Phospholipids and sphingomyelins identified in human plasma from colon cancer patients and controls

Plasma was drawn after an overnight fast from patients with colon cancer before any treatment and from healthy volunteers. Lipids were extracted with chloroform and methanol and analysed by reverse-phase liquid chromatography coupled to quadrupole time-of-flight mass spectrometry. Species were assigned by database matching of accurate mass and fragment ions, and the list names those reported across all samples together, without amounts.

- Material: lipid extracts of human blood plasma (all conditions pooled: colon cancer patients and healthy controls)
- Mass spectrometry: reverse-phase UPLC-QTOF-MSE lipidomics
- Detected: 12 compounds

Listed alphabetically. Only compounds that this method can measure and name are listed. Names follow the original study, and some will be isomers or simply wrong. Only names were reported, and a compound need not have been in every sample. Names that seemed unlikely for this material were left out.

- LPC 16:0
- LPC 18:0
- PC 16:0_18:1
- PC 16:0_18:2
- PC 16:0_20:4
- PC 16:0_22:6
- PC 18:0_18:2
- PC 18:0_20:3
- PC 18:0_20:4
- SM 18:1;O2/16:0
- SM 18:1;O2/22:0
- SM 18:1;O2/24:1

Lysophosphatidylcholines, phosphatidylcholines and sphingomyelins make up the list, the main choline-containing phospholipid classes of lipoprotein surfaces in blood. The acyl chains are mostly palmitate and stearate paired with oleate, linoleate, arachidonate or docosahexaenoate, and the sphingomyelins carry long saturated or monounsaturated amide chains on a sphingosine base. The identifications are putative.